# Effect of 35 °C versus 25 °C on rhizosphere soil metabolites of Ralstonia-inoculated tomato (Solanum lycopersicum), negative ion mode

Tomato plants inoculated with the bacterial wilt pathogen Ralstonia solanacearum were grown at either 35 °C or 25 °C. Soil adhering within about 2 mm of the roots was then profiled by untargeted LC-MS. Bacterial wilt is more severe at high temperature, which favours growth and virulence of the pathogen.

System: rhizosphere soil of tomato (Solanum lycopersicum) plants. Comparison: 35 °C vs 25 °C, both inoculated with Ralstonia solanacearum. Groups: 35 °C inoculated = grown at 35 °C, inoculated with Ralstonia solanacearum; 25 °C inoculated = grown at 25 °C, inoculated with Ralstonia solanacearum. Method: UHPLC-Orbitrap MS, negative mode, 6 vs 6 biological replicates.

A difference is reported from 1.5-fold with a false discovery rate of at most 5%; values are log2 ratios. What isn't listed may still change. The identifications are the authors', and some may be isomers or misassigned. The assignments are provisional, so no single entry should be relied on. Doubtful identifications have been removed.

Of 34 compounds compared, 2 were higher and 1 lower in “35 °C inoculated” than in “25 °C inoculated”.

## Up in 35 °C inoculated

| compound | log2 fold change | same direction in |
| --- | --- | --- |
| Hydrocinnamic acid | +2.3 | 6/6 |
| Adenine | +0.7 | 5/6 |

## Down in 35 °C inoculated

| molecule | log2 fold change | same direction in |
| --- | --- | --- |
| Sucrose | -0.9 | 6/6 |

Hydrocinnamic acid shows the largest rise. It is also raised by heat in uninoculated soil, so it reflects temperature more than infection. Sucrose is lower in the hot inoculated soil, and adenine rises only modestly.